## Lipid species in a commercial CHO-K1 host line in suspension culture

CHO-K1 is a widely used Chinese hamster ovary line and a common starting point for building recombinant protein producer cells. This commercial host was grown in suspension with 8 mM glutamine and sampled during exponential growth. Its lipids were measured by direct-infusion shotgun mass spectrometry as amounts per number of cells, to describe the cell's composition for genome-scale metabolic modelling.

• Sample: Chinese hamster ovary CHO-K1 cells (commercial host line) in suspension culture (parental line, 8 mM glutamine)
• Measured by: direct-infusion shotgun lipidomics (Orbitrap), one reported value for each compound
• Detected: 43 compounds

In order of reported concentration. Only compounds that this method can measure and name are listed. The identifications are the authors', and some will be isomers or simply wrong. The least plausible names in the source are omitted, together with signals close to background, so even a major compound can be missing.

• PE 18:1_18:1
• PC 16:0_18:1
• PC 18:1_18:1
• SM 18:1;O2/16:0
• SM 18:1;O2/22:0
• PC 16:0_16:1
• SM 18:1;O2/20:0
• PE 16:0_18:1
• SM 18:1;O2/24:0
• PC 16:1_18:1
• SM 18:1;O2/24:1
• PE 16:1_18:1
• PS 18:0_18:1
• PC 18:0_18:1
• PI 34:1
• PG 18:1_18:1
• PC 16:0_16:0
• PA 18:0_18:1
• SM 18:1;O2/18:0
• PC O-34:1
• PA 18:1_18:1
• PS 16:0_18:1
• PC 14:0_16:0
• PS 18:1_18:1
• TG 16:0_16:0_18:1
• PE 16:0_16:1
• PI 34:2
• SM 18:1;O2/14:0
• DG 18:1_18:1
• PG 16:0_18:1
• DG 16:0_18:1
• SM 18:1;O2/16:1
• PI 32:1
• PA 16:0_16:0
• PA 16:0_18:1
• LPE 18:1
• DG 18:0_18:1
• TG 16:0_18:1_18:1
• DG 16:0_18:0
• PG 18:0_18:1
• LPE 16:0
• PE 16:0_16:0
• PA 16:0_18:0

Dioleoyl phosphatidylethanolamine ranks first, closely followed by the palmitoyl-oleoyl and dioleoyl forms of phosphatidylcholine. Sphingomyelins with 16:0 and 22:0 acyl chains are next, with smaller amounts of phosphatidylserine, phosphatidylinositol and phosphatidic acid. Cholesterol and cardiolipin are not covered by this shotgun measurement.